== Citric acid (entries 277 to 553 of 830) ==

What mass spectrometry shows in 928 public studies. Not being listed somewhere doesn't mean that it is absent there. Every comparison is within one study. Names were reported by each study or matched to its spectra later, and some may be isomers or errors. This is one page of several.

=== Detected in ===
- Huh7 cells (Homo sapiens)  1 study
- H1792 cells (Homo sapiens)  1 study
- colostrum (Homo sapiens)  1 study
- engineered heart tissue (Homo sapiens)  1 study
- dried blood spot (Homo sapiens)  1 study
- diabetic foot ulcer (Homo sapiens with Staphylococcus aureus)  1 study
- THLE-2 cells (Homo sapiens)  1 study
- left atrial appendage (Homo sapiens)  1 study
- cerebrospinal fluid (Homo sapiens)  1 study
- monocytes (Homo sapiens)  1 study
- CD14+ monocytes (Homo sapiens)  1 study
- synovial fluid (Homo sapiens)  1 study
- thrombus (Homo sapiens)  1 study
- skin fibroblasts (Homo sapiens)  1 study
- seminal plasma (Homo sapiens)  1 study
- A549 cells (Homo sapiens)  1 study
- A549 cells (Homo sapiens with Alphainfluenzavirus influenzae)  1 study
- glioma cells (Homo sapiens)  1 study
- vitreous humor (Homo sapiens)  1 study
- biliary organoids (Homo sapiens)  1 study
- Hep3B cells (Homo sapiens)  1 study
- podocytes (Homo sapiens)  1 study
- SH-SY5Y cells (Homo sapiens)  1 study
- AGS cells (Homo sapiens with Helicobacter pylori)  1 study
- AGS cells (Homo sapiens with Helicobacter pylori with Latilactobacillus sakei)  1 study
- corneal epithelial cells (Homo sapiens)  1 study
- corneal epithelial cells (Homo sapiens with Panax notoginseng)  1 study
- A2780/DDP cells (Homo sapiens)  1 study
- iPSC-derived neurons (Homo sapiens)  1 study
- bronchial epithelial lining fluid (Homo sapiens)  1 study
- Ramos cells (Homo sapiens)  1 study
- ARPE-19 cells (Homo sapiens)  1 study
- B cells (Homo sapiens)  1 study
- B cells (Homo sapiens with Human gammaherpesvirus 4)  1 study
- Jurkat cells (Homo sapiens)  1 study
- PC-3M cells (Homo sapiens)  1 study
- ciPTEC cells (Homo sapiens)  1 study
- Calu-3 cells (Homo sapiens)  1 study
- blood plasma (Homo sapiens with Plasmodium falciparum)  1 study
- skin (Homo sapiens)  1 study
- HEK293T cells (Homo sapiens)  1 study
- patient-derived xenograft tumor (Homo sapiens with Mus musculus)  1 study
- breast tumor (Homo sapiens)  1 study
- meconium (Homo sapiens)  1 study
- leukocytes (Homo sapiens)  1 study
- HepaRG cells (Homo sapiens)  1 study
- embryonic stem cells (Homo sapiens)  1 study
- THP-1 cells (Homo sapiens)  1 study
- MIA PaCa-2 cells (Homo sapiens)  1 study
- semen (Homo sapiens)  1 study
- MCF-7 cells (Homo sapiens)  1 study
- HSC-3 cells (Homo sapiens)  1 study
- NCI-H295R cells (Homo sapiens)  1 study
- activated T cells (Homo sapiens)  1 study
- milk (Homo sapiens)  1 study
- skeletal muscle (Homo sapiens)  1 study
- small cell lung cancer cells (Homo sapiens)  1 study
- Lu-139 xenograft tumor (Homo sapiens with Mus musculus)  1 study
- xenograft tumor (Homo sapiens with Mus musculus)  1 study
- glioblastoma xenograft (Homo sapiens with Mus musculus)  1 study
- umbilical vein endothelial cells (Homo sapiens)  1 study
- nasal mucus (Homo sapiens)  1 study
- neuroepithelial stem cells (Homo sapiens)  1 study
- regulatory T cells (Homo sapiens)  1 study
- OVCAR-8 cells (Homo sapiens)  1 study
- 786-O cells (Homo sapiens)  1 study
- follicular fluid (Homo sapiens)  1 study
- pancreas (Homo sapiens)  1 study
- Panc 10.05 cells (Homo sapiens)  1 study
- leaf (Hordeum vulgare)  1 study
- grain (Hordeum vulgare)  1 study
- fruit pulp (Hylocereus monacanthus x Hylocereus undatus)  1 study
- ISE6 cells (Ixodes scapularis)  1 study
- ISE6 cells (Ixodes scapularis with Anaplasma phagocytophilum)  1 study
- ISE6 cells (Ixodes scapularis with Borrelia burgdorferi)  1 study
- ISE6 cells (Ixodes scapularis with Rickettsia buchneri)  1 study
- flower (Kalanchoe fedtschenkoi)  1 study
- shoot tip (Kalanchoe fedtschenkoi)  1 study
- root tip (Kalanchoe fedtschenkoi)  1 study
- stem (Kalanchoe fedtschenkoi)  1 study
- leaf (Kandelia obovata)  1 study
- mycelium (Kitasatospora aureofaciens)  1 study
- cultured cells (Lactiplantibacillus plantarum)  1 study
- shoot (Lotus burttii)  1 study
- shoot (Lotus corniculatus)  1 study
- shoot (Lotus creticus)  1 study
- shoot (Lotus filicaulis)  1 study
- shoot (Lotus tenuis)  1 study
- shoot (Lotus uliginosus)  1 study
- bud (Lycium barbarum)  1 study
- forewing (Lycorma delicatula)  1 study
- anterior insular cortex (Macaca fascicularis)  1 study
- parietal cortex (Macaca fascicularis)  1 study
- primary visual cortex (Macaca fascicularis)  1 study
- hepatopancreas (Macrobrachium nipponense)  1 study
- hemolymph (Macrobrachium rosenbergii)  1 study
- flower bud (Malus domestica)  1 study
- fruit flesh (Malus domestica)  1 study
- leaf (Medicago sativa)  1 study
- seed (Medicago truncatula)  1 study
- cultured cells (Mesorhizobium metallidurans)  1 study
- cultured cells (Mesotaenium endlicherianum)  1 study
- intestinal contents (Micropterus salmoides)  1 study
- root (Monochasma savatieri)  1 study
- acute myeloid leukemia cells (Mus musculus)  1 study
- glioblastoma (Mus musculus)  1 study
- bone marrow-derived dendritic cells (Mus musculus)  1 study
- chondrocytes (Mus musculus)  1 study
- duodenal contents (Mus musculus)  1 study
- jejunal contents (Mus musculus)  1 study
- ileal contents (Mus musculus)  1 study
- enthesis interstitial fluid (Mus musculus)  1 study
- brown adipocytes (Mus musculus)  1 study
- sperm (Mus musculus)  1 study
- hematopoietic stem cells (Mus musculus)  1 study
- skin (Mus musculus)  1 study
- blood (Mus musculus)  1 study
- dorsal skin (Mus musculus)  1 study
- feces (Mus musculus with Chlamydia muridarum)  1 study
- C2C12 cells (Mus musculus)  1 study
- femur (Mus musculus)  1 study
- heart left ventricle (Mus musculus)  1 study
- Kupffer cells (Mus musculus)  1 study
- hepatocellular carcinoma (Mus musculus)  1 study
- mammary tumor (Mus musculus)  1 study
- jejunum (Mus musculus)  1 study
- medial prefrontal cortex (Mus musculus)  1 study
- frontal lobe (Mus musculus)  1 study
- feces (Mus musculus with Limosilactobacillus fermentum)  1 study
- 4T1 tumor (Mus musculus)  1 study
- MSIE cells (Mus musculus)  1 study
- intestine (Mus musculus)  1 study
- mammary epithelial organoids (Mus musculus)  1 study
- colorectal tumor (Mus musculus)  1 study
- subcutaneous adipose tissue (Mus musculus)  1 study
- colonic contents (Mus musculus)  1 study
- gut contents (Mus musculus)  1 study
- intestinal contents (Mus musculus with Escherichia coli)  1 study
- NIH-3T3 cells (Mus musculus)  1 study
- epididymal white adipose tissue (Mus musculus)  1 study
- visceral white adipose tissue (Mus musculus)  1 study
- forebrain (Mus musculus with Toxoplasma gondii)  1 study
- embryonic stem cells (Mus musculus)  1 study
- prostate (Mus musculus)  1 study
- fetal serum (Mus musculus)  1 study
- entorhinal cortex (Mus musculus)  1 study
- primary visual cortex (Mus musculus)  1 study
- embryonic fibroblasts (Mus musculus)  1 study
- induced renal tubular epithelial cells (Mus musculus)  1 study
- mIMCD-3 cells (Mus musculus)  1 study
- uterus (Mus musculus)  1 study
- renal cortex (Mus musculus)  1 study
- renal medulla (Mus musculus)  1 study
- striatum (Mus musculus)  1 study
- blood serum (Mus musculus with Babesia microti)  1 study
- spleen (Mus musculus)  1 study
- spleen (Mus musculus with Vibrio parahaemolyticus)  1 study
- articular cartilage (Mus musculus)  1 study
- bone marrow stromal cells (Mus musculus)  1 study
- bone marrow monocytes (Mus musculus)  1 study
- Hoxb8-ER immortalized myeloid progenitors (Mus musculus)  1 study
- cultured cells (Mycobacterium tuberculosis)  1 study
- post-larva (Mytilus edulis)  1 study
- venom (Naja kaouthia)  1 study
- leaf (Nicotiana benthamiana)  1 study
- leaf (Nicotiana tabacum with Bacillus velezensis)  1 study
- leaf (Nicotiana tabacum with Enterobacter hormaechei)  1 study
- root (Nicotiana tabacum)  1 study
- cultured cells (Nostoc sp.)  1 study
- venom (Ophiophagus hannah)  1 study
- head kidney monocytes/macrophages (Oreochromis niloticus)  1 study
- abdominal aorta (Oryctolagus cuniculus)  1 study
- developing grain (Oryza sativa)  1 study
- leaf (Oryza sativa)  1 study
- leaf sheath (Oryza sativa)  1 study
- leaf (Osmanthus fragrans)  1 study
- blood plasma (Ovis aries)  1 study
- rumen fluid (Ovis aries)  1 study
- rumen contents (Ovis aries)  1 study
- milk (Ovis aries)  1 study
- venom (Ovophis okinavensis)  1 study
- root (Paeonia lactiflora)  1 study
- fruit (Panax ginseng)  1 study
- root (Panicum virgatum with Laccaria bicolor)  1 study
- rhizome (Paris fargesii)  1 study
- rhizome (Paris forrestii)  1 study
- rhizome (Paris polyphylla)  1 study
- rhizome (Paris polyphylla var. yunnanensis)  1 study
- cultured cells (Pasteurella multocida)  1 study
- cultured cells (Pelagibacterales bacterium LSUCC0261)  1 study
- gill (Penaeus vannamei)  1 study
- hepatopancreas (Penaeus vannamei)  1 study
- mycelium (Penicillium italicum)  1 study
- root (Peucedanum praeruptorum)  1 study
- stem (Peucedanum praeruptorum)  1 study
- leaf (Peucedanum praeruptorum)  1 study
- flower (Peucedanum praeruptorum)  1 study
- fruit (Peucedanum praeruptorum)  1 study
- cultured cells (Phaeodactylum tricornutum)  1 study
- mycelium (Phytophthora nicotianae)  1 study
- leaf (Piper sarmentosum)  1 study
- flower (Piper sarmentosum)  1 study
- fruit (Piper sarmentosum)  1 study
- root (Piper sarmentosum)  1 study
- stem (Piper sarmentosum)  1 study
- leaf (Pisum sativum)  1 study
- hemolymph (Plagiodera versicolora)  1 study
- leaf (Plantago lanceolata)  1 study
- leaf (Populus deltoides)  1 study
- phloem (Populus deltoides)  1 study
- phloem (Populus tremula)  1 study
- cambium (Populus tremula)  1 study
- expanding xylem (Populus tremula)  1 study
- mature xylem (Populus tremula)  1 study
- root (Populus trichocarpa)  1 study
- root (Populus x canescens)  1 study
- cultured cells (Prochlorococcus marinus)  1 study
- cultured cells (Proteus mirabilis)  1 study
- venom (Protobothrops elegans)  1 study
- venom (Protobothrops flavoviridis)  1 study
- root (Prunus mume with Prunus persica)  1 study
- root (Prunus mume)  1 study
- stem (Prunus mume)  1 study
- stem (Prunus mume with Prunus persica)  1 study
- cultured cells (Prymnesium sp.)  1 study
- cultured cells (Pseudomonas protegens)  1 study
- brain (Rattus norvegicus)  1 study
- colon (Rattus norvegicus)  1 study
- lung (Rattus norvegicus)  1 study
- myocardium (Rattus norvegicus)  1 study
- trigeminal nucleus caudalis (Rattus norvegicus)  1 study
- left ventricle (Rattus norvegicus)  1 study
- INS-1 cells (Rattus norvegicus)  1 study
- CTX TNA2 cells (Rattus norvegicus)  1 study
- NRK-49F cells (Rattus norvegicus)  1 study
- callus (Rhododendron bailiense)  1 study
- berry (Ribes nigrum)  1 study
- cultured cells (Ruegeria pomeroyi)  1 study
- bark (Salix integra)  1 study
- bark (Salix miyabeana)  1 study
- flower (Salix songarica)  1 study
- leaf (Salix songarica)  1 study
- bark (Salix × jiangsuensis)  1 study
- gill (Scapharca subcrenata)  1 study
- shoot (Secale cereale)  1 study
- intestine (Seriola dumerili)  1 study
- liver (Silurus meridionalis)  1 study
- intestinal contents (Siniperca chuatsi)  1 study
- leaf (Solanum habrochaites)  1 study
- glandular trichome (Solanum habrochaites)  1 study
- root tip (Solanum lycopersicum)  1 study
- ovary (Solanum lycopersicum)  1 study
- glandular trichome (Solanum lycopersicum)  1 study
- leaf (Solanum tuberosum with Phytophthora infestans)  1 study
- seed (Sorghum bicolor)  1 study
- root (Sorghum bicolor)  1 study
- whole plant (Spirodela polyrhiza)  1 study
- cultured cells (Streptococcus pneumoniae)  1 study
- cultured cells (Streptococcus pyogenes)  1 study
- cultured cells (Streptomyces virginiae)  1 study
- embryo (Strongylocentrotus purpuratus)  1 study
- feces (Sus scrofa)  1 study
- biceps femoris muscle (Sus scrofa)  1 study
- cervix (Sus scrofa)  1 study
- endometrium (Sus scrofa)  1 study
- jejunum (Sus scrofa)  1 study
- placenta (Sus scrofa)  1 study
- sausage (Sus scrofa)  1 study
- longissimus dorsi muscle (Sus scrofa)  1 study
- heart (Sus scrofa)  1 study
- ileum (Sus scrofa)  1 study
- jejunal contents (Sus scrofa)  1 study
- IPEC-J2 cells (Sus scrofa)  1 study
- IPEC-J2 cells (Sus scrofa with Porcine epidemic diarrhea virus)  1 study
- IPEC-J2 cells (Sus scrofa with Rotavirus A)  1 study
- IPEC-J2 cells (Sus scrofa with Rotavirus A with Porcine epidemic diarrhea virus)  1 study
- cultured cells (Synechococcus sp.)  1 study